**Metabolites in the culture medium of Acinetobacter lwoffii grown alone for 18 hours (LC-MS, negative mode)**

Acinetobacter lwoffii is an aerobic Gram-negative bacterium found on skin and mucosal surfaces, including the lower genital tract. Here it was grown alone for 18 hours in DMEM with 10% fetal bovine serum, the same medium used for human cervical epithelial cells. The cell-free supernatant was profiled by untargeted reverse-phase liquid chromatography–mass spectrometry.

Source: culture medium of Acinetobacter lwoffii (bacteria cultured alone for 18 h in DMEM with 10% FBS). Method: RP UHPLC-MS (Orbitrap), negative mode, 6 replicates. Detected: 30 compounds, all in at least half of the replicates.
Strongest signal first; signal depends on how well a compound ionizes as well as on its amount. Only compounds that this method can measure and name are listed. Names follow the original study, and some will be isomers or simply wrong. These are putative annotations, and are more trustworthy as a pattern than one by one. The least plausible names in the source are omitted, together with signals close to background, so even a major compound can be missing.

• Pyroglutamic acid
• Isoleucine
• PC 16:0_18:1
• Aconitic acid
• PC 18:1_18:1
• PC 16:0_16:0
• Glyceric acid
• Glutamine
• Malic acid
• N-Acetylleucine
• Nicotinic acid
• LPG 16:0
• Pantothenic acid
• Pyridoxal
• PC 18:1_18:2
• Linolenic acid
• Arachidonic acid
• 4-Hydroxybenzoic acid
• Thymidine
• Palmitoleic acid
• 2-Hydroxybutyric acid
• Myristic acid
• Xanthine
• N-Acetylphenylalanine
• gamma-Glu-Cys
• 2-Oxoglutaric acid
• EPA
• Caprylic acid
• Capric acid
• Kynurenine

Medium and serum components dominate, led by pyroglutamic acid, isoleucine and phosphatidylcholines. Aconitic acid ranks high, and lysophosphatidylglycerol LPG 16:0, a lipid typical of bacterial membranes, is also detected.